Lipids detected in negative ion mode in ethanolic extracts of Chlorella vulgaris biomass

Commercial dry biomass of the green microalga Chlorella vulgaris was pretreated with freeze-thaw cycles and ultrasound, freeze-dried and extracted with pressurised ethanol at 80 °C. The extract was analysed by reversed-phase liquid chromatography–tandem mass spectrometry in negative ion mode, which detects free fatty acids and anionic or formate-adducted lipids well. Abundances across lipid classes are semi-quantitative because no class-specific standards were used.

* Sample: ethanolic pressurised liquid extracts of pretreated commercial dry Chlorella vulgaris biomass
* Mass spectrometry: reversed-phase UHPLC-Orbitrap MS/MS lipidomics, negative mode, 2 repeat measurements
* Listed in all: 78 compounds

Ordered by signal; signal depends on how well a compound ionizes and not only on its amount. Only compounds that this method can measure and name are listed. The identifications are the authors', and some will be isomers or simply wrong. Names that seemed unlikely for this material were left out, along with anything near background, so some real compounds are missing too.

* Palmitic acid
* Linoleic acid
* Oleic acid
* FA 16:1
* MGDG 16:2_18:2
* PG 16:0_18:2
* SQDG 16:0_16:0
* PG 16:0_18:3
* SQDG 16:0_18:3
* PG 16:0_16:0
* MGDG 16:2_16:3
* SQDG 16:0_16:1
* PI 16:0_18:2
* PG 16:0_18:1
* SQDG 16:0_18:2
* LPG 16:0
* PI 16:0_18:3
* PI 16:0_18:1
* PC 16:3_18:3
* PE 18:2_18:2
* PC 16:0_18:3
* PG 16:0_16:1
* PE 18:2_18:3
* PE 16:0_16:1
* PG 16:1_18:3
* PC 16:0_16:3
* PC 18:1_18:3
* PC 16:2_18:3
* PC 18:2_18:3
* SQDG 14:0_16:0
* PE 16:0_18:3
* SQDG 16:0_18:0
* PC 16:1_18:3
* SQDG 16:0_18:1
* PE 16:0_16:3
* SQDG 16:0_16:3
* PC 16:0_16:2
* SQDG 16:1_18:3
* SQDG 16:3_18:3
* PC 16:0_18:1
* PC 16:1_16:3
* PC 16:0_16:1
* PE 16:1_18:1
* Arachidic acid
* PE 16:0_18:1
* PC 16:2_16:3
* PE 18:1_18:2
* SQDG 16:1_16:1
* PC 18:1_18:2
* PE 16:3_18:1
* PE 16:0_16:2
* PC 18:0_18:2
* SQDG 18:3_18:3
* PE 18:3_18:3
* PE 16:3_18:2
* LPE 18:2
* PE 16:3_18:3
* PC 18:0_18:3
* PC 16:3_16:3
* PE 18:1_18:1
* MGDG 16:0_16:3
* PG 18:1_18:1
* LPG 16:1
* MGDG 16:0_16:1
* PI 16:0_16:0
* SQDG 18:2_18:3
* PE 16:0_16:0
* PE 18:0_18:2
* PC 16:1_18:2
* PG 16:1_16:1
* PE 16:1_16:1
* PE 18:0_18:3
* PC 16:1_16:1
* PG 16:0_16:3
* PG 14:0_16:0
* PE 16:2_16:3
* Linolenic acid
* PE 16:3_16:3

Besides free fatty acids, the extract contains both plastid lipids (sulfoquinovosyl and monogalactosyl diacylglycerols, phosphatidylglycerol) and extraplastidic phospholipids (phosphatidylcholine, phosphatidylethanolamine, phosphatidylinositol), as expected for a eukaryotic alga. Many species carry 16:2 or 16:3 chains, which are characteristic of green algal chloroplast lipids. Strong negative-mode ionisation of free fatty acids inflates their rank relative to intact lipids. Replicates are repeat injections of extracts from a single commercial biomass lot.